## Intracellular metabolites of Staphylococcus aureus after sub-inhibitory β-eudesmol versus DMSO vehicle (HILIC LC-MS, positive ion mode)

β-Eudesmol is a plant sesquiterpenoid alcohol with reported antibacterial activity. Mid-exponential Staphylococcus aureus ATCC 13565 cultures in tryptic soy broth were exposed for 2 h to half the minimal inhibitory concentration (3.9 µg/mL) or to the 2% DMSO vehicle. The washed cells were extracted with cold methanol, and the polar metabolites were measured in positive ion mode.

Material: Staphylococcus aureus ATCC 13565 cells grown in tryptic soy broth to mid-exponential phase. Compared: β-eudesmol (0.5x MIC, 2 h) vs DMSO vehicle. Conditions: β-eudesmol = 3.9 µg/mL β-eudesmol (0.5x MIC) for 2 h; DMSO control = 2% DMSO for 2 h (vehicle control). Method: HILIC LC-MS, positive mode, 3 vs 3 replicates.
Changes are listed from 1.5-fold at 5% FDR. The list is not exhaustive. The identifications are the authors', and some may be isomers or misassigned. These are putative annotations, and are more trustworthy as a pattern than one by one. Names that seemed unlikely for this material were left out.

Of 41 compounds compared, 3 were higher and 4 lower in “β-eudesmol” than in “DMSO control”.

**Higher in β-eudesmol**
Ala-Glu: 2.9×, 3/3 agree, q=0.03; Pro-Pro: 2.5×, 3/3 agree, q=0.005; Choline: 1.8×, 3/3 agree, q=0.01.

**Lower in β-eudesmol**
Pro-Val: 2.2×, 3/3 agree, q=0.008; Pro-Met: 2.2×, 3/3 agree, q=0.02; Pro-Leu: 2.1×, 3/3 agree, q=0.005; Ser-Leu: 1.9×, 3/3 agree, q=0.02.

Most of the shifts involve dipeptides, several of them proline-containing: some rose and others fell after treatment. Choline was also higher. Intracellular dipeptides in S. aureus largely reflect peptide uptake and turnover from the tryptone-based medium, so these changes may mean altered transport or proteolysis rather than a specific pathway.